## Cer 18:0;O3/22:0

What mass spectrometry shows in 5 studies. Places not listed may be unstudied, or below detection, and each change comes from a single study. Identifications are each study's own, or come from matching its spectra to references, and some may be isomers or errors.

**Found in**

root (Arabidopsis thaliana)  2 studies
cultured cells (Candida albicans)  1 study
seed (Chenopodium formosanum)  1 study
seed (Chenopodium quinoa)  1 study

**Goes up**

ceramide fraction of free lipids from epidermis of newborn mice | Fatp4 knockout vs heterozygous control | 4.7× (n=4)
roots of 14-day-old Arabidopsis thaliana seedlings grown in vitro | tunicamycin (100 ng/ml) vs DMSO, ire1a ire1b double mutant | 1.5× (n=6)